# Phosphatidylcholine species in human Calu-3 lung adenocarcinoma cells infected with MERS-CoV versus mock-infected cells

Calu-3 cells, a human lung adenocarcinoma line that supports MERS-CoV replication, were either infected with MERS-CoV at a multiplicity of infection of 2 or mock infected. They were then kept for 24 hours in serum-free DMEM. Cellular lipids were extracted with a chloroform/methanol method that inactivates the virus and were profiled by reversed-phase liquid chromatography–mass spectrometry. Coronaviruses remodel host membranes into double-membrane vesicles for replication, which raises the cell's demand for phospholipids.

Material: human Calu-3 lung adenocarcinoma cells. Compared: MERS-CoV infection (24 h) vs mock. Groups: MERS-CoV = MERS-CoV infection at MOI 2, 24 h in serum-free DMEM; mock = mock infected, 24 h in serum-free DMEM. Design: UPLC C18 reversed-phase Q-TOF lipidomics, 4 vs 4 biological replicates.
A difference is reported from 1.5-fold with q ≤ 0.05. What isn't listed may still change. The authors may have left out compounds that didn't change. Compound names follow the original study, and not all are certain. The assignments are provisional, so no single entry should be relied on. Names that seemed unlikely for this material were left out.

Of 5 compounds compared, 1 was higher and 3 lower in “MERS-CoV” than in “mock”.

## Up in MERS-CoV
PC 18:1_20:1: 4.1x, 4/4 agree.

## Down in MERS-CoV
PC 16:1_18:2: 4.5x, 4/4 agree; PC 16:1_16:1: 2.1x, 4/4 agree; PC 14:0_14:0: 1.9x, 4/4 agree.

Infection shifted these phosphatidylcholines in opposite directions. The species carrying longer chains, PC 18:1_20:1, rose, while species built from shorter 14:0 and 16:1 chains fell. The deposited data cover only a small set of lipids that the study had already selected as changing, so this is not a survey of the whole lipidome.